Coenzyme Q10

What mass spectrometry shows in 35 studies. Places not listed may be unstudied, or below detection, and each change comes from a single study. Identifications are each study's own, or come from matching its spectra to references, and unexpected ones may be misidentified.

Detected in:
blood plasma (Homo sapiens)  3 studies
heart (Mus musculus)  2 studies
liver (Mus musculus)  2 studies
liver (Canis lupus familiaris)  1 study
lung (Canis lupus familiaris)  1 study
lung (Canis lupus familiaris with Toxocara canis)  1 study
HCT116 cells (Homo sapiens)  1 study
iPSC-derived brain organoids (Homo sapiens)  1 study
colorectal tumor (Homo sapiens)  1 study
HEC-1-B cells (Homo sapiens)  1 study
urine (Homo sapiens)  1 study
786-O xenograft tumor (Homo sapiens with Mus musculus)  1 study
cortical organoids (Homo sapiens)  1 study
SH-SY5Y cells (Homo sapiens)  1 study
blood serum (Homo sapiens)  1 study
meningioma (Homo sapiens)  1 study
HepG2 cells (Homo sapiens)  1 study
esophageal squamous cell carcinoma cells (Homo sapiens)  1 study
OVCAR-8 cells (Homo sapiens)  1 study
786-O cells (Homo sapiens)  1 study
cerebral cortex (Homo sapiens)  1 study
corpus callosum (Homo sapiens)  1 study
PANC-1 cells (Homo sapiens)  1 study
SW1990 cells (Homo sapiens)  1 study
monocyte-derived macrophages (Homo sapiens with Mycobacterium tuberculosis)  1 study
skin (Mus musculus)  1 study
brain (Mus musculus)  1 study
retina (Mus musculus)  1 study
left ventricle (Papio anubis)  1 study
backfat (Sus scrofa)  1 study
liver (Sus scrofa)  1 study
sinking marine particles (microbial community)  1 study

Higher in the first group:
liver of female mice fed a high-fat, high-fructose, cholesterol-rich diet; hepatocyte PGC-1α4 overexpression vs Alb-Cre control, females on MASLD diet: 7.3-fold (n=10)
liver of male mice fed a high-fat, high-fructose, cholesterol-rich diet; hepatocyte PGC-1α4 overexpression vs Alb-Cre control, males on MASLD diet: 3.8-fold (n=11)
mammary adipose tissue of 11-month-old female Wuzhishan pigs; APOE/LDLR double knockout vs wild type: 2.4-fold (n=3)

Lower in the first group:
adipocytes differentiated in culture from Ovis aries preadipocytes; ACSL1 shRNA knockdown vs control shRNA: 1.7-fold (n=6)